## Metabolites in control human nasopharyngeal carcinoma HONE-1 cells, negative-ion LC-MS

HONE-1 is a human nasopharyngeal carcinoma cell line. These are the control cells for an IDH1 knockout series. IDH1 is the cytosolic isocitrate dehydrogenase that produces α-ketoglutarate and NADPH. The cells were given vehicle for 36 hours, extracted in cold methanol and profiled by untargeted negative-mode LC-MS.

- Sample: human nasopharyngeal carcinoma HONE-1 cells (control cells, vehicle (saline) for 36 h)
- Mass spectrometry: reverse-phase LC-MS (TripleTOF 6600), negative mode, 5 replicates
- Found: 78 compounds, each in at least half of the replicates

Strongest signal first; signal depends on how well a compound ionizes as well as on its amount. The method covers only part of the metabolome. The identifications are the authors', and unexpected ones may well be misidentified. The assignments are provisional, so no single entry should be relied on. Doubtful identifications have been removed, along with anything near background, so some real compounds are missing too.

- UDP-N-acetylgalactosamine
- LPC 18:1
- Inosine
- UDP-glucose
- Glutathione
- LPE 18:1
- Tryptophan
- LPE 18:0
- PE 16:0_20:4
- ADP-ribose
- PE 18:1_18:2
- LPE 16:0
- LPE 22:6
- Cer 18:1;O2/16:0
- FA 16:1
- Glucose 6-phosphate
- Myristic acid
- Lactic acid
- Xanthine
- FA 20:1
- LPC 14:0
- FA 22:6
- PI 16:0_18:1
- Phosphoethanolamine
- UMP
- FA 18:2
- Glutamic acid
- LPA 16:0
- Palmitic acid
- GDP-glucose or GDP-mannose or GDP-galactose
- Sedoheptulose 7-phosphate
- Nicotinamide
- Fructose 6-phosphate
- NAD+
- Phosphocreatine
- FA 20:4
- N-Acetylaspartic acid
- FAD
- PI 18:1_18:1
- AMP
- Pyridoxamine 5'-phosphate
- 2-Phosphoglyceric acid
- Citric acid
- FA 22:5
- Pyroglutamic acid
- Taurine
- 3-Hydroxybutyric acid
- N-Acetylneuraminic acid
- CMP
- PI 18:0_22:6
- Aspartic acid
- LPC 18:2
- Cystathionine
- Thiamine monophosphate
- Xanthosine
- Kynurenine
- GMP
- Fructose 1,6-bisphosphate
- Phosphoserine
- N6-Methyladenosine
- Thymidine
- Malic acid
- LPI 16:0
- Cytosine
- beta-Alanine
- Phosphocholine
- Pyridoxal 5'-phosphate
- Xanthosine 5'-monophosphate
- GTP
- LPC O-16:0
- Orotidine
- Glutamine
- FMN
- Cer 18:1;O2/14:0
- 2'-Deoxyinosine
- PE 18:0_22:6
- CDP-ethanolamine
- His-Phe

Nucleotide sugars, glutathione, inosine and lysophospholipids lead the list. Glycolytic and pentose phosphate intermediates such as glucose 6-phosphate and sedoheptulose 7-phosphate are also detected.